Title: Serum metabolites of C57BL/6 mice from Charles River versus Jackson Laboratories

Female C57BL/6 mice were bought from two commercial vendors, housed on the same diet and sampled for serum one week after arrival, without malaria infection. Mice from Charles River are susceptible to hyperparasitemia after Plasmodium yoelii infection, while those from Jackson Laboratories are resistant, a difference the study links to gut bacteria such as Bacteroides. Serum was profiled by untargeted LC-MS/MS.

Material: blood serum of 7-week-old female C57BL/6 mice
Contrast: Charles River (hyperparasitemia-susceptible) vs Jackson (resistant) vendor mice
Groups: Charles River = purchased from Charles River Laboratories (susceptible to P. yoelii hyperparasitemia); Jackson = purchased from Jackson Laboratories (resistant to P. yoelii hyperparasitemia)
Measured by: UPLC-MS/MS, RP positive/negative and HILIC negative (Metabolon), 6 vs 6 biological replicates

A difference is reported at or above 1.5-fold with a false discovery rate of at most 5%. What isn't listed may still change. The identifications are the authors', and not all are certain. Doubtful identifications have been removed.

Of 624 compounds tested, 36 were higher and 48 lower in “Charles River” than in “Jackson”.

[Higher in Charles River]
metabolite	fold change	replicates agreeing
4-Ethylphenyl sulfate	34×	6/6
p-Cresol glucuronide (tentative)	22×	6/6
p-Cresol sulfate	15×	6/6
N-Acetylproline	4.8×	6/6
p-Coumaric acid sulfate	3.9×	6/6
4-Hydroxycinnamic acid	3×	6/6
2-(4-Hydroxyphenyl)propionic acid	3×	6/6
Phenol sulfate	2.8×	6/6
4-Methylcatechol sulfate	2.7×	6/6
Salicyluric acid	2.6×	6/6
Cytosine	2.5×	6/6
beta-Sitosterol	2.3×	5/6
2-Hydroxy-3-methylpentanoic acid	2.2×	6/6
N-Methylpipecolic acid	2.2×	6/6
Desaminotyrosine	2.2×	6/6
Ectoine	2.2×	6/6
Ferulic acid	2.1×	6/6
2-Hydroxyphenylacetic acid	2×	6/6
Ferulic acid 4-sulfate	1.9×	6/6
3-Hydroxypyridine sulfate	1.9×	6/6
4-Hydroxyhippuric acid	1.9×	6/6
2,3-Dihydroxyisovaleric acid	1.8×	6/6
Indoleacetylglycine	1.8×	6/6
N-Acetylpyrraline	1.8×	6/6
Kynurenic acid	1.8×	6/6
Anserine	1.8×	6/6
Catechol sulfate	1.8×	6/6
Caffeic acid sulfate	1.8×	6/6
Guaiacol sulfate	1.8×	6/6
Salicylic acid	1.7×	6/6
Methylguanidine	1.7×	6/6
Quinic acid	1.6×	6/6
Picolinic acid	1.6×	5/6
Phosphocreatine	1.6×	5/6
4-Guanidinobutanoic acid	1.5×	6/6
Sarcosine	1.5×	6/6

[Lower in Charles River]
compound	fold change	replicates agreeing
1,2,3-Benzenetriol sulfate	4×	6/6
2-Oxoadipic acid	3.6×	6/6
Thymidine	3.2×	6/6
Deoxyuridine	3.2×	6/6
Xylose	3.1×	4/4
Ergothioneine	3×	6/6
16-Hydroxyhexadecanoic acid	2.5×	6/6
CAR 8:0	2.4×	6/6
3-Hydroxydodecanoic acid	2.3×	6/6
14-HDoHE or 17-HDoHE	2.3×	5/6
Xanthosine	2.2×	6/6
3-Oxocholic acid	2.2×	4/4
CAR 6:0	2.1×	6/6
3-Hydroxydecanoic acid	2.1×	6/6
CAR 14:1 (tentative)	2×	6/6
CAR 10:0	2×	6/6
CAR 12:0	2×	6/6
Stearidonic acid	2×	6/6
CAR 10:1	2×	6/6
2-Hydroxyadipic acid	2×	6/6
3-Hydroxyoctanoic acid	2×	6/6
Ribulose or Xylulose	1.9×	6/6
3-Hydroxymyristic acid	1.9×	6/6
FA 14:1	1.9×	6/6
CAR 18:2 (tentative)	1.8×	6/6
Thymine	1.8×	5/5
Chenodeoxycholic acid	1.8×	6/6
2-Aminoadipic acid	1.8×	6/6
CAR 4:0;OH	1.8×	6/6
FA 19:1	1.8×	5/6
3-Hydroxybutyric acid	1.8×	6/6
Docosahexaenoic acid	1.8×	6/6
FA 12:1	1.8×	6/6
FA 20:2	1.8×	6/6
CAR 16:1 (tentative)	1.8×	6/6
EPA	1.7×	6/6
Glycerol	1.7×	6/6
Gentisic acid	1.7×	5/5
Lauric acid	1.7×	6/6
Sedoheptulose	1.6×	5/5
3-Hydroxyhexanoic acid	1.6×	6/6
FA 20:3	1.6×	6/6
CAR 14:0	1.6×	6/6
Nicotinamide N-oxide	1.5×	6/6
Heptadecanoic acid	1.5×	6/6
Nicotinic acid riboside	1.5×	6/6
3-Methyl-2-oxovaleric acid	1.5×	6/6
Arabonic acid or Xylonic acid	1.5×	6/6

The largest rises in Charles River mice are sulfate and glucuronide conjugates of phenols made by gut bacteria from tyrosine and dietary plant compounds, led by 4-ethylphenyl sulfate and p-cresol glucuronide and sulfate. Lower levels include several medium-chain acylcarnitines, hydroxy fatty acids, 3-hydroxybutyrate, thymidine and deoxyuridine. Mice from different vendors differ in gut microbiota and often in C57BL/6 substrain, so these differences cannot be credited to malaria susceptibility alone.